Metabolites identified in Brassica oleracea aerial parts during black rot infection at different times of day

Resistant cabbage and susceptible broccoli plants were inoculated with Xanthomonas campestris pv. campestris, the bacterium that causes black rot, or mock-treated, either at the start of the light period or just after dark. Whole aerial parts were harvested 15 days later at the same time of day as inoculation, freeze-dried and extracted in aqueous methanol for untargeted liquid chromatography–mass spectrometry. The names listed here were reported for all samples together and come with no amounts.

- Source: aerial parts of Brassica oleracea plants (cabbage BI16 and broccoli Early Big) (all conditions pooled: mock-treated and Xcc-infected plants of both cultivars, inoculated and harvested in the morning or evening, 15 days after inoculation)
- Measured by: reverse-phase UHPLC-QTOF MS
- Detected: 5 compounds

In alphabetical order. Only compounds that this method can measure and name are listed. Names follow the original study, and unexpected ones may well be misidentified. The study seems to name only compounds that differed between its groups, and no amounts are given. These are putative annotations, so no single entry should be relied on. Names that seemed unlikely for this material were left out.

Citric acid; Jasmonic acid; Oleamide; Proline; Valine.

The names include primary metabolites such as the amino acids proline and valine and the tricarboxylic acid cycle intermediate citric acid, alongside jasmonic acid, a defence hormone, and oleamide, a fatty acid amide. Identifications from this untargeted survey are tentative.